Metabolites detected in Ginkgo biloba seedling leaves by targeted LC-MS/MS in positive ion mode

One-month-old Ginkgo biloba seedlings were grown for a week in hydroponics under long or short days, with or without 200 mM sodium chloride, and their leaves were then harvested for metabolite profiling. A widely targeted liquid chromatography–tandem mass spectrometry method identified compounds by their fragmentation against a library of plant metabolites. Samples from all four conditions contribute to the list. Ginkgo leaves are known for terpene trilactones (ginkgolides), biflavonoids and alkylphenolic ginkgolic acids.

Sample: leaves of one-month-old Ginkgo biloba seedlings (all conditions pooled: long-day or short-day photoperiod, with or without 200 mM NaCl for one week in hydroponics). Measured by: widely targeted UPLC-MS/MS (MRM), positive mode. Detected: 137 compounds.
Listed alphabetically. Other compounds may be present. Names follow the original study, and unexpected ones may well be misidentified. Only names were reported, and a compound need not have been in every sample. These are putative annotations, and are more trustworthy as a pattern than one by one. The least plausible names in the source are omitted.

  1-Aminocyclopropanecarboxylic acid
  1-O-Feruloyl-beta-D-glucose
  2-Aminoadipic acid
  3,4-Dihydroxybenzaldehyde
  4-Hydroxycinnamic acid
  5'-Methylthioadenosine
  Abscisic acid (tentative)
  Adenine
  Ala-Asn
  Ala-Leu
  Ala-Phe
  Ala-Pro
  Amentoflavone 7''-glucoside (tentative)
  AMP
  Apigenin (tentative)
  Arginine
  Astragalin
  Choline
  Citrulline
  CMP
  Cycloartenol
  Cys-Gly
  Cytidine
  GABA
  Gallocatechin
  gamma-Glu-Leu
  gamma-Glu-Phe
  gamma-Glu-Val
  Ginkgetin
  Ginkgolic acid C13:1
  Ginkgolic acid C15:2
  Ginkgolic acid C17:2
  Ginkgolide A
  Ginkgolide C
  Glutamic acid
  Glutamine
  Glutathione
  Glycerophosphocholine
  Guanine (tentative)
  Guanosine (tentative)
  Histidine
  Ile-Asn
  Ile-Asp
  Ile-Phe
  Ile-Trp
  IMP
  Indole-3-carboxaldehyde
  Inosine
  Isoleucine (tentative)
  Isoquercitrin (tentative)
  Isorhamnetin 3-O-[2'''-O-(6''-p-coumaroyl)glucosyl]rhamnoside
  Isorhamnetin 3-O-glucoside (tentative)
  Kaempferol 3-(6''-p-coumaroyl)rutinoside
  Leu-Asp
  Leu-Leu
  Leu-Met
  Leu-Phe
  Leu-Pro
  Leucine
  Loliolide (tentative)
  LPC 14:0
  LPC 16:0
  LPC 16:1 (tentative)
  LPC 18:0
  LPC 18:1 (tentative)
  LPC 18:2 (tentative)
  LPC 18:3
  LPE 16:0
  LPE 16:1 (tentative)
  LPE 18:1 (tentative)
  LPE 18:2
  LPE 18:2 (tentative)
  LPE 18:3
  LPE 18:3 (tentative)
  Luteolin (tentative)
  Lys-Ala
  Lys-Asn
  Lys-Asp (tentative)
  Lys-Gly
  Lys-Phe
  Lys-Tyr
  Lysine
  Methionine
  Methionine sulfoxide
  MG 16:0 (tentative)
  MG 18:1
  MG 18:3
  Myricetin
  Myricetin 3-glucoside (tentative)
  Nicotianamine
  Nicotinamide
  Nicotinic acid
  NMN
  Ornithine
  Pantothenic acid
  Phe-Ile
  Phe-Pro
  Phe-Ser
  Phe-Thr
  Phenylalanine
  Phosphocholine
  Pipecolic acid
  Pro-Asn
  Pro-Asp
  Pro-Ile
  Pro-Leu
  Pro-Phe
  Pro-Pro
  Pro-Trp
  Proline
  Pyridoxal
  Pyridoxine
  Pyroglutamic acid
  Quercetin 3-O-(3''-p-coumaroyl)rutinoside
  Quercitrin
  Riboflavin
  Rutin
  S-Adenosylhomocysteine
  S-Adenosylmethionine
  Sciadopitysin
  Ser-Ile
  Ser-Lys
  Ser-Trp
  Serine
  Spermine
  Sphinganine
  Thr-Ile
  Thr-Pro
  Thr-Trp
  Threonine (tentative)
  Tyr-Gly (tentative)
  Tyr-Pro
  Tyrosine (tentative)
  Val-Leu
  Val-Phe
  Val-Pro
  Valine

Ginkgo-specific natural products are well represented, among them ginkgolides A and C, the ginkgolic acids C13:1, C15:2 and C17:2, and the biflavones ginkgetin and sciadopitysin. Much of the list consists of amino acids and short dipeptides, with gamma-glutamyl dipeptides and Cys-Gly that relate to glutathione turnover. Flavonol glycosides such as rutin, quercitrin, astragalin and acylated quercetin and kaempferol rutinosides are also present.